# Metabolites of human AGS gastric adenocarcinoma cells carrying a control vector, negative-ion LC-MS

AGS is a human gastric adenocarcinoma cell line. These cells carried a negative-control vector, serving as the baseline in a study that overexpressed circSLTM, a circular RNA reported to act as a tumour suppressor in gastric cancer and to promote ferroptosis. Washed cell pellets were extracted with cold methanol and profiled by untargeted reverse-phase LC-MS in negative ion mode.

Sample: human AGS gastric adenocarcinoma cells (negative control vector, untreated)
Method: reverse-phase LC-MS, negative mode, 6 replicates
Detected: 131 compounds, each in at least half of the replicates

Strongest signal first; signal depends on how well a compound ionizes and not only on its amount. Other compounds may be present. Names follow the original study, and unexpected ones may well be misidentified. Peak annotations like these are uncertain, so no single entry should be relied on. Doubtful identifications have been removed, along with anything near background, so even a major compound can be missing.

UMP
Inosine
Glutathione
Malic acid
Hypoxanthine
Uridine
GMP
Xanthine
Pantothenic acid
Succinic acid
LPE 18:1
Pyroglutamic acid
Citric acid
LPE 18:0
Phe-Gly
LPE 16:0
Glutamic acid
N-Acetylmethionine
UDP-glucose
N-Acetylneuraminic acid
Pantetheine 4'-phosphate
N-Acetylalanine
LPI 16:0
Guanosine
LPE 18:2
LPE P-18:1
Fructose 1,6-bisphosphate
PE 18:1_18:2
Phe-Asn
LPS 18:1
S-Adenosylhomocysteine
dTMP
LPE 20:4
Phe-Ser
gamma-Glu-Leu
3-Phosphoglyceric acid
Aspartic acid
LPS 18:0
Adenylosuccinic acid
IMP
Phosphoenolpyruvic acid
Glycerophosphoglycerol
GDP-fucose
Xanthosine
Ala-Leu
Asp-Ile
Asparagine
ATP
PE 16:0_18:1
Tyr-Asn
2-Aminoadipic acid
NAD+
FA 22:5
PE 16:1_18:1
Val-Glu
PE 18:1_20:4
UDP-glucuronic acid
Threonine
ADP-ribose
2-Hydroxyglutaric acid
LPE 22:6
Thr-Ser
Xanthosine 5'-monophosphate
N-Acetylvaline
Leu-Ala
Val-Val
Glycerophosphoinositol
Ala-Ser
Glycerophosphoethanolamine
LPE 22:5
Ribose 5-phosphate
Uric acid
Phe-Val
CDP-ethanolamine
Deoxyinosine
N-Acetylglutamic acid
Ornithine
Cysteine-glutathione disulfide
Proline
cAMP
Glycerophosphoric acid
Val-Asn
NADH
Thymidine
Thr-Phe
2-Deoxyribose 5-phosphate
LPE 20:3
LPA 16:1
LPE 14:0
6-Phosphogluconic acid
GDP-mannose
4'-Phosphopantothenic acid
dAMP
N-Acetylglucosamine 6-phosphate
Asp-Trp
Glycerol 2-phosphate
gamma-Glu-Gln
FMN
Asn-Met
N-Acetylaspartic acid
CDP
Ser-Ser
Asn-Val
2-Oxoglutaric acid
dUMP
PS 18:1_22:6
Guanine
FA 20:1
Trp-Ile
LPE 22:4
Phe-Met
Phosphoribosyl formamidocarboxamide
FA 20:2
FA 22:4
Ser-Trp
Pro-Met
Trp-Cys
N2,N2-Dimethylguanosine
Phe-His
Thr-Trp
Folic acid
Phe-Lys
Orotic acid
Citrulline
Glucosamine 6-phosphate
Lys-Gly
Trp-Tyr
Met-Trp
gamma-Glu-His
Arg-Val
Val-Phe

Nucleotides and purine breakdown products lead the list: UMP, inosine, hypoxanthine, xanthine and GMP. Glutathione and the TCA-cycle acids malate, succinate and citrate are also prominent. Signal intensity depends strongly on how well each compound ionizes, so rank order across different compounds is only a rough guide to amount.